## Metabolites identified in adult mouse testis by untargeted LC-MS (negative ion mode)

Whole testes were taken from adult male mice, some exposed over a long period to 6PPD-quinone and some unexposed, then extracted and profiled by untargeted liquid chromatography–mass spectrometry. 6PPD-quinone forms when the antioxidant 6PPD in tire rubber reacts with ozone, and it is a widespread environmental contaminant. The names here are the metabolites annotated in negative ion mode across all animals together, without amounts.

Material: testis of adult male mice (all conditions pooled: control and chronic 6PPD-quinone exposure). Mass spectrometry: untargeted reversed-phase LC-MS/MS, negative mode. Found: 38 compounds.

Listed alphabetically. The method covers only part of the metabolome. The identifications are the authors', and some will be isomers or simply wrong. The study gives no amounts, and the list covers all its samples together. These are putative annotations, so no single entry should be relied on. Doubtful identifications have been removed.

• 12,13-DiHOME
• 3-Methyl-2-oxovaleric acid
• 4-Pyridoxic acid
• 6-Phosphogluconic acid
• 9-OxoODE
• Adrenic acid
• alpha-Linolenic acid
• Ascorbic acid
• Asparagine
• Aspartic acid
• Citric acid
• CMP
• Cystathionine
• Deoxyuridine
• Docosapentaenoic acid
• FMN
• Fructose 6-phosphate
• Fumaric acid
• Glutamine
• Glycerol 1-phosphate
• GMP
• GTP
• Hippuric acid
• Histidine
• Hypoxanthine
• IMP
• Malic acid
• Methionine
• myo-Inositol
• N-Acetylglutamic acid
• Palmitic acid
• Pantetheine
• Phenylacetylglycine
• Threonine
• Tyrosine
• Uracil
• Uric acid
• Xanthosine

The list covers central carbon metabolism, including the TCA cycle intermediates citric, malic and fumaric acid, fructose 6-phosphate and 6-phosphogluconic acid, along with purine nucleotides and their breakdown products such as IMP, GMP, GTP, hypoxanthine, xanthosine and uric acid. Polyunsaturated fatty acids such as adrenic and docosapentaenoic acid appear next to oxidized linoleic acid products (12,13-DiHOME, 9-OxoODE). Hippuric acid and phenylacetylglycine are glycine conjugates that usually derive from diet and gut microbes and probably reach the testis through the blood.